== Isosalicin ==

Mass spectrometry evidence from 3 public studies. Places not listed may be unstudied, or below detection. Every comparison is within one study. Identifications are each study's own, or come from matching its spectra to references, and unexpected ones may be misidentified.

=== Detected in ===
phloem (Populus tremula) | 1 study
root (Populus trichocarpa) | 1 study

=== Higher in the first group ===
xylem sap of greenhouse-grown Populus × canescens clone INRA 717-1B4 plants | 0.4 mM vs 2.0 mM ammonium | 2-fold (n=6)
xylem sap of greenhouse-grown Populus × canescens clone INRA 717-1B4 plants | 8.0 mM vs 2.0 mM ammonium | 2.2-fold (n=6)

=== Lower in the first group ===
xylem sap of greenhouse-grown Populus × canescens clone INRA 717-1B4 plants | nitrate vs ammonium, both at 8.0 mM | 2-fold (n=6)